# Duodenal contents metabolites in mice drinking 30% alcohol versus water

Male C57BL/6 mice drank 30% alcohol for 8 weeks to model alcohol-induced bone loss; controls drank water. Duodenal contents were scraped and profiled by untargeted negative-mode LC-MS/MS. Alcohol is absorbed mainly in the upper gut, so the duodenum sees high local concentrations.

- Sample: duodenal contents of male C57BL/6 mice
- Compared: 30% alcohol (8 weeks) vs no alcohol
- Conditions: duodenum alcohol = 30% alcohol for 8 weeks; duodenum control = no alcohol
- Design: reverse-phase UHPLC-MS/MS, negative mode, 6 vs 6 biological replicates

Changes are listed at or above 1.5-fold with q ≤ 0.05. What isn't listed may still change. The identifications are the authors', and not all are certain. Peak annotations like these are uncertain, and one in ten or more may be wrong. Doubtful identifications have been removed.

Of 116 compounds compared, 6 were higher and 6 lower in “duodenum alcohol” than in “duodenum control”.

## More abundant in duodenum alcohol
Ethyl glucuronide: 27-fold, 6/6 agree; Carbamoylaspartic acid: 5.4-fold, 6/6 agree; MG 18:2: 3.4-fold, 6/6 agree; Anserine: 2.8-fold, 6/6 agree; Uric acid: 1.9-fold, 6/6 agree; Glyceric acid: 1.8-fold, 6/6 agree.

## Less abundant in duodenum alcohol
Pantetheine: 14-fold, 6/6 agree; Methylmalonic acid: 3.3-fold, 6/6 agree; Succinic acid: 3.2-fold, 6/6 agree; Caffeic acid: 2.9-fold, 6/6 agree; Picolinic acid: 2.3-fold, 6/6 agree; Phenylpyruvic acid: 2.1-fold, 6/6 agree.

The largest increase is ethyl glucuronide, a direct conjugate of ethanol that confirms exposure. It reaches the gut lumen partly through bile. Pantetheine, a pantothenate-derived component of coenzyme A, shows the largest decrease.